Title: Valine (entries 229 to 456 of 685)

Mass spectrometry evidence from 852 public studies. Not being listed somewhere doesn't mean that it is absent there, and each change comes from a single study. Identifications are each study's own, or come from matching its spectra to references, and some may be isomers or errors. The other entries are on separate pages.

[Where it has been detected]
hypocotyl (Glycine max with Rhizoctonia solani) — 1 study
tempeh (Glycine max with Rhizopus sp.) — 1 study
leaf (Glycine max) — 1 study
seed (Glycine max) — 1 study
stem (Glycine max) — 1 study
leaf (Glycine soja) — 1 study
root (Glycine soja) — 1 study
peripheral blood mononuclear cells (Homo sapiens) — 1 study
liver (Homo sapiens) — 1 study
iPSC-derived cardiomyocytes (Homo sapiens) — 1 study
HL-60 cells (Homo sapiens) — 1 study
T47D cells (Homo sapiens) — 1 study
carotid atherosclerotic plaque (Homo sapiens) — 1 study
KGN cells (Homo sapiens) — 1 study
follicular fluid (Homo sapiens) — 1 study
NCI-H2452 cells (Homo sapiens) — 1 study
bronchoalveolar lavage fluid (Homo sapiens with Mycoplasma pneumoniae) — 1 study
vaginal secretion (Homo sapiens) — 1 study
iPSC-derived neural cells (Homo sapiens) — 1 study
brain organoids (Homo sapiens) — 1 study
HCT116 cells (Homo sapiens) — 1 study
H1792 cells (Homo sapiens) — 1 study
bronchoalveolar lavage fluid (Homo sapiens) — 1 study
colostrum (Homo sapiens) — 1 study
stomach (Homo sapiens) — 1 study
diabetic foot ulcer (Homo sapiens with Staphylococcus aureus) — 1 study
colon (Homo sapiens) — 1 study
THLE-2 cells (Homo sapiens) — 1 study
left atrial appendage (Homo sapiens) — 1 study
nasal mucosa (Homo sapiens) — 1 study
adipose tissue (Homo sapiens) — 1 study
skin fibroblasts (Homo sapiens) — 1 study
tear fluid (Homo sapiens) — 1 study
seminal plasma (Homo sapiens) — 1 study
A549 cells (Homo sapiens with Alphainfluenzavirus influenzae) — 1 study
glioma cells (Homo sapiens) — 1 study
pluripotent stem cells (Homo sapiens) — 1 study
definitive endoderm (Homo sapiens) — 1 study
kidney (Homo sapiens) — 1 study
vitreous humor (Homo sapiens) — 1 study
biliary organoids (Homo sapiens) — 1 study
podocytes (Homo sapiens) — 1 study
SH-SY5Y cells (Homo sapiens) — 1 study
gastric cancer cell lines (Homo sapiens) — 1 study
AGS cells (Homo sapiens with Helicobacter pylori) — 1 study
AGS cells (Homo sapiens with Helicobacter pylori with Latilactobacillus sakei) — 1 study
corneal epithelial cells (Homo sapiens) — 1 study
corneal epithelial cells (Homo sapiens with Panax notoginseng) — 1 study
bronchial epithelial lining fluid (Homo sapiens) — 1 study
nasal lavage fluid (Homo sapiens) — 1 study
Ramos cells (Homo sapiens) — 1 study
B cells (Homo sapiens) — 1 study
B cells (Homo sapiens with Human gammaherpesvirus 4) — 1 study
PC-3M cells (Homo sapiens) — 1 study
ciPTEC cells (Homo sapiens) — 1 study
Calu-3 cells (Homo sapiens) — 1 study
skin (Homo sapiens) — 1 study
patient-derived xenograft tumor (Homo sapiens with Mus musculus) — 1 study
breast tumor (Homo sapiens) — 1 study
meconium (Homo sapiens) — 1 study
leukocytes (Homo sapiens) — 1 study
HepaRG cells (Homo sapiens) — 1 study
blood plasma (Homo sapiens with Trypanosoma brucei) — 1 study
U-87 MG cells (Homo sapiens) — 1 study
U-373MG cells (Homo sapiens) — 1 study
oropharynx (Homo sapiens) — 1 study
SCC13 cells (Homo sapiens) — 1 study
semen (Homo sapiens) — 1 study
MCF-7 cells (Homo sapiens) — 1 study
HSC-3 cells (Homo sapiens) — 1 study
ciPTEC-14.4 cells (Homo sapiens) — 1 study
activated T cells (Homo sapiens) — 1 study
milk (Homo sapiens) — 1 study
glioblastoma xenograft (Homo sapiens with Mus musculus) — 1 study
umbilical vein endothelial cells (Homo sapiens) — 1 study
nasal mucus (Homo sapiens) — 1 study
neuroepithelial stem cells (Homo sapiens) — 1 study
H9 embryonic stem cells (Homo sapiens) — 1 study
MOLT-16 cells (Homo sapiens) — 1 study
regulatory T cells (Homo sapiens) — 1 study
ascending aorta (Homo sapiens) — 1 study
colorectum (Homo sapiens) — 1 study
OVCAR-8 cells (Homo sapiens) — 1 study
786-O cells (Homo sapiens) — 1 study
pancreas (Homo sapiens) — 1 study
Panc 10.05 cells (Homo sapiens) — 1 study
leaf (Hordeum vulgare) — 1 study
grain (Hordeum vulgare) — 1 study
ISE6 cells (Ixodes scapularis) — 1 study
ISE6 cells (Ixodes scapularis with Anaplasma phagocytophilum) — 1 study
ISE6 cells (Ixodes scapularis with Borrelia burgdorferi) — 1 study
ISE6 cells (Ixodes scapularis with Rickettsia buchneri) — 1 study
leaf (Kandelia obovata) — 1 study
cultured cells (Klebsiella pneumoniae) — 1 study
cultured cells (Lactiplantibacillus plantarum) — 1 study
promastigotes (Leishmania lainsoni) — 1 study
axenic amastigotes (Leishmania lainsoni) — 1 study
shoot (Lotus japonicus) — 1 study
bud (Lycium barbarum) — 1 study
forewing (Lycorma delicatula) — 1 study
anterior insular cortex (Macaca fascicularis) — 1 study
parietal cortex (Macaca fascicularis) — 1 study
primary visual cortex (Macaca fascicularis) — 1 study
colon (Macaca fascicularis) — 1 study
blood plasma (Macaca fascicularis with Plasmodium knowlesi) — 1 study
bone marrow plasma (Macaca fascicularis with Plasmodium knowlesi) — 1 study
blood plasma (Macaca mulatta with Plasmodium coatneyi) — 1 study
bone marrow plasma (Macaca mulatta with Plasmodium knowlesi) — 1 study
cerebrospinal fluid (Macaca mulatta with Plasmodium knowlesi) — 1 study
hepatopancreas (Macrobrachium nipponense) — 1 study
hemolymph (Macrobrachium rosenbergii) — 1 study
hepatopancreas (Macrobrachium rosenbergii) — 1 study
flower bud (Malus domestica) — 1 study
feces (Manis javanica with Manis pentadactyla) — 1 study
root (Medicago sativa) — 1 study
seed (Medicago truncatula) — 1 study
cultured cells (Mesotaenium endlicherianum) — 1 study
cultured cells (Microchloropsis gaditana) — 1 study
intestinal contents (Micropterus salmoides) — 1 study
bone marrow mesenchymal stromal cells (Mus musculus) — 1 study
chondrocytes (Mus musculus) — 1 study
duodenal contents (Mus musculus) — 1 study
jejunal contents (Mus musculus) — 1 study
ileal contents (Mus musculus) — 1 study
brown adipocytes (Mus musculus) — 1 study
skin (Mus musculus) — 1 study
blood (Mus musculus) — 1 study
oral squamous cell carcinoma (Mus musculus) — 1 study
femur (Mus musculus) — 1 study
heart left ventricle (Mus musculus) — 1 study
eosinophils (Mus musculus) — 1 study
feces (Mus musculus with Rhizopus microsporus) — 1 study
jejunum (Mus musculus) — 1 study
medial prefrontal cortex (Mus musculus) — 1 study
BV-2 cells (Mus musculus) — 1 study
tumor-associated macrophages (Mus musculus) — 1 study
4T1 tumor (Mus musculus) — 1 study
MSIE cells (Mus musculus) — 1 study
MC3T3-E1 cells (Mus musculus) — 1 study
mammary epithelial organoids (Mus musculus) — 1 study
colorectal tumor (Mus musculus) — 1 study
lung (Mus musculus) — 1 study
liver tumor (Mus musculus) — 1 study
J2 macrophages (Mus musculus) — 1 study
J2 macrophages (Mus musculus with Cowpox virus) — 1 study
intestinal contents (Mus musculus with Escherichia coli) — 1 study
stomach (Mus musculus) — 1 study
small intestinal content (Mus musculus) — 1 study
lens (Mus musculus) — 1 study
lens fiber cells (Mus musculus) — 1 study
epididymal white adipose tissue (Mus musculus) — 1 study
skeletal muscle (Mus musculus) — 1 study
visceral white adipose tissue (Mus musculus) — 1 study
embryonic stem cells (Mus musculus) — 1 study
prostate (Mus musculus) — 1 study
placenta (Mus musculus) — 1 study
fetal serum (Mus musculus) — 1 study
Th1 cells (Mus musculus) — 1 study
urine (Mus musculus) — 1 study
entorhinal cortex (Mus musculus) — 1 study
primary visual cortex (Mus musculus) — 1 study
induced renal tubular epithelial cells (Mus musculus) — 1 study
mIMCD-3 cells (Mus musculus) — 1 study
uterus (Mus musculus) — 1 study
peritoneal macrophages (Mus musculus) — 1 study
hematopoietic stem cells (Mus musculus) — 1 study
renal cortex (Mus musculus) — 1 study
renal medulla (Mus musculus) — 1 study
striatum (Mus musculus) — 1 study
articular cartilage (Mus musculus) — 1 study
bone marrow stromal cells (Mus musculus) — 1 study
testis (Mus musculus) — 1 study
cultured cells (Mycobacterium tuberculosis) — 1 study
cultured cells (Mycolicibacterium smegmatis) — 1 study
leaf (Nicotiana tabacum with Enterobacter hormaechei) — 1 study
root (Nicotiana tabacum) — 1 study
cultured cells (Nostoc sp.) — 1 study
head kidney monocytes/macrophages (Oreochromis niloticus) — 1 study
blood plasma (Oryctolagus cuniculus) — 1 study
longissimus dorsi muscle (Oryctolagus cuniculus) — 1 study
abdominal aorta (Oryctolagus cuniculus) — 1 study
colonic contents (Ovis aries) — 1 study
rumen contents (Ovis aries) — 1 study
milk (Ovis aries) — 1 study
root (Paeonia lactiflora) — 1 study
fruit (Panax ginseng) — 1 study
root (Panicum virgatum with Laccaria bicolor) — 1 study
feces (Panthera tigris altaica) — 1 study
rhizome (Paris fargesii) — 1 study
rhizome (Paris forrestii) — 1 study
rhizome (Paris polyphylla) — 1 study
rhizome (Paris polyphylla var. yunnanensis) — 1 study
gill (Penaeus vannamei) — 1 study
hepatopancreas (Penaeus vannamei) — 1 study
cultured cells (Phaeodactylum tricornutum) — 1 study
mycelium (Phytophthora nicotianae) — 1 study
leaf (Pisum sativum) — 1 study
leaf (Populus deltoides) — 1 study
phloem (Populus deltoides) — 1 study
phloem (Populus tremula) — 1 study
cambium (Populus tremula) — 1 study
expanding xylem (Populus tremula) — 1 study
mature xylem (Populus tremula) — 1 study
root (Populus tremula × Populus tremuloides) — 1 study
cultured cells (Prochlorococcus marinus) — 1 study
cultured cells (Prymnesium polylepis) — 1 study
cultured cells (Pseudomonas umsongensis) — 1 study
esophagus (Rattus norvegicus) — 1 study
colon (Rattus norvegicus) — 1 study
intestinal contents (Rattus norvegicus) — 1 study
INS-1 cells (Rattus norvegicus) — 1 study
hepatocytes (Rattus norvegicus) — 1 study
NRK-49F cells (Rattus norvegicus) — 1 study
intestine (Seriola dumerili) — 1 study
midgut (Sesamia inferens) — 1 study
liver (Silurus meridionalis) — 1 study
intestinal contents (Siniperca chuatsi) — 1 study
leaf (Solanum habrochaites) — 1 study
glandular trichome (Solanum habrochaites) — 1 study
fruit (Solanum lycopersicum) — 1 study
ovary (Solanum lycopersicum) — 1 study
glandular trichome (Solanum lycopersicum) — 1 study
leaf (Solanum tuberosum) — 1 study
seed (Sorghum bicolor) — 1 study
whole plant (Spirodela polyrhiza) — 1 study
cultured cells (Streptococcus pyogenes) — 1 study
cultured cells (Streptomyces ambofaciens) — 1 study
cultured cells (Streptomyces clavuligerus) — 1 study